**Annotated metabolites in dried leaves of Tanacetum parthenium (feverfew)**

Leaves of feverfew, Tanacetum parthenium (Asteraceae), a traditional remedy for migraine, were air-dried, extracted with aqueous ethanol and defatted with hexane. The extract was profiled by liquid chromatography with high-resolution Orbitrap mass spectrometry in a screen for inhibitors of Leishmania major dihydroorotate dehydrogenase, an enzyme of pyrimidine synthesis. Names were assigned against an in-house Asteraceae library and are mostly tentative.

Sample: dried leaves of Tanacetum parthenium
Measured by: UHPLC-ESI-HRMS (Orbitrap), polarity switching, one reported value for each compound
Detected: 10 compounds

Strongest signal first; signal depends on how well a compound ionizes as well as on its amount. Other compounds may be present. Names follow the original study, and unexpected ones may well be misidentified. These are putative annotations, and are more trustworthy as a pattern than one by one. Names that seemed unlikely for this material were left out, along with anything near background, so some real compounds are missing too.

Rank	Compound
1	1,5-Dicaffeoylquinic acid
2	3,5-Dicaffeoylquinic acid
3	Quinic acid
4	Cryptochlorogenic acid
5	Apigenin
6	Kaempferol
7	Luteolin
8	Astragalin
9	Apigenin 7-glucoside
10	Quercetin 3-O-arabinosyl-rhamnoside

Caffeoylquinic acids and quinic acid share the top at similar levels, followed by the flavone aglycones apigenin and luteolin and the flavonol kaempferol. Positions of the caffeoyl groups in the dicaffeoylquinic acids are tentative, since these isomers share a mass.